**Ethyl isobutyrate**

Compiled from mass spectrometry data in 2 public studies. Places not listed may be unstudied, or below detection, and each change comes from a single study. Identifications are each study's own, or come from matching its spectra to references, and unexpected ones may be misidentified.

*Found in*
* wine (Vitis vinifera with Saccharomyces cerevisiae with Torulaspora delbrueckii with Lachancea thermotolerans with Pichia kluyveri with Metschnikowia pulcherrima with Starmerella bacillaris with Kazachstania aerobia); 1 study
* cheese (microbial community with Bos taurus); 1 study

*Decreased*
* ripening day 31 vs day 7, complete community — model smear-ripened cheese made from pasteurized cow's milk with a defined yeast and bacterial community — 6.2x (n=3, technical repeats)